## Polar metabolites of human red blood cells detected by negative-mode HILIC LC-MS

Red blood cells were pelleted from heparinised blood of fasted healthy adults by a gentle low-speed spin. The cells were quenched in cold aqueous methanol, deproteinised by ultrafiltration, and analysed by zwitterionic HILIC with Orbitrap mass spectrometry in negative ion mode. Mature red cells have no mitochondria and make their energy by glycolysis.

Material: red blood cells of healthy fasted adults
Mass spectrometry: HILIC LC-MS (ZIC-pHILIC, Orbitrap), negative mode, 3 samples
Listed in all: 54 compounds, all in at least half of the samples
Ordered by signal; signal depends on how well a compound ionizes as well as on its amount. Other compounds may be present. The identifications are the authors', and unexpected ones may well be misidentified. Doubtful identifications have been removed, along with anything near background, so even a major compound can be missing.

metabolite,detected_in
Diphosphoglyceric acid,3/3
Uric acid,3/3
"1,5-Anhydroglucitol",3/3
Glucose,3/3
Gluconic acid,3/3
"Fructose 1,6-bisphosphate",3/3
Taurine,3/3
UDP-glucose,3/3
GTP,3/3
Leucine,3/3
Isoleucine,3/3
Glutamic acid,3/3
Phosphoglyceric acid,3/3
Glucose 6-phosphate,3/3
Chenodeoxycholic acid,3/3
Indoxyl sulfate,3/3
UDP-N-acetylglucosamine,3/3
Fructose 6-phosphate,3/3
Lysine,3/3
Aspartic acid,3/3
Citric acid,3/3
Malic acid,3/3
UDP-glucuronic acid,3/3
Ornithine,3/3
Citramalic acid,3/3
Hypoxanthine,3/3
6-Phosphogluconic acid,3/3
Phosphoenolpyruvic acid,3/3
Uracil,3/3
Asparagine,3/3
GDP,3/3
Serine,3/3
myo-Inositol,3/3
2-Oxoglutaric acid,3/3
UMP,3/3
Uridine,3/3
UTP,3/3
Glyceric acid,3/3
Quinolinic acid,3/3
Glycerol 2-phosphate,3/3
Quinic acid,3/3
Pentose phosphate,3/3
Sedoheptulose 7-phosphate,3/3
Succinic acid,3/3
GMP,3/3
CTP,3/3
UDP,3/3
N-Acetylaspartic acid,3/3
CDP,3/3
Guanosine,2/3
cAMP,2/3
Saccharopine,2/3
PRPP,2/3
CMP,3/3

2,3-Diphosphoglycerate, which red cells make through the Rapoport–Luebering shunt to lower haemoglobin's oxygen affinity, dominates the list. Glycolytic intermediates such as fructose 1,6-bisphosphate and phosphoglycerate are also prominent, along with nucleotide sugars. The pellet still holds some trapped plasma, which likely accounts for part of the urate, glucose and anhydroglucitol.